Title: Serum metabolites in female rats given a six-pesticide mixture compared with untreated rats

Female Sprague-Dawley rats drank water for 90 days containing a mixture of six pesticides often found as food residues, each at its EU acceptable daily intake: the herbicide glyphosate, the fungicides azoxystrobin, boscalid and thiabendazole, the organophosphate insecticide chlorpyrifos and the neonicotinoid imidacloprid. Controls drank plain tap water, and serum was compared between the two groups.

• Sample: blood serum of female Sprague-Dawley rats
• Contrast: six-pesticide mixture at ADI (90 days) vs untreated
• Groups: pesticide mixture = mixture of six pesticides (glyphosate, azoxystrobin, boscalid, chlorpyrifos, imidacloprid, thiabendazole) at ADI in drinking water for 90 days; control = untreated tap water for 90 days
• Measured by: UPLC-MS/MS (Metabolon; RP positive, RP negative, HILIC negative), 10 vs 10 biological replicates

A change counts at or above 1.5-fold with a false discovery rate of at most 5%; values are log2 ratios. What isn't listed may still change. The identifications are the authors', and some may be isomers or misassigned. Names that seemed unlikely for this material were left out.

Of 718 compounds tested, 4 were higher and 6 lower in “pesticide mixture” than in “control”.

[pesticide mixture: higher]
• 3-Oxocholic acid — +1.5
• Nicotinamide N-oxide — +1.2
• 1-Methylnicotinamide — +1.0
• Adenosine — +0.6

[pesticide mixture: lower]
• Pipecolic acid — -1.7
• 3-Hydroxyadipic acid — -1.0
• 4-Hydroxyphenylacetic acid — -0.9
• 3-Methylglutaconic acid — -0.9
• Eicosanedioic acid — -0.6
• Glutaric acid — -0.6

Two products of nicotinamide (vitamin B3) breakdown, nicotinamide N-oxide and 1-methylnicotinamide, rise together, pointing to altered NAD-related vitamin B3 turnover. 3-Oxocholic acid, a bile acid derivative, also increases. Several lysine and fatty acid catabolites, including pipecolic acid and glutaric acid, fall.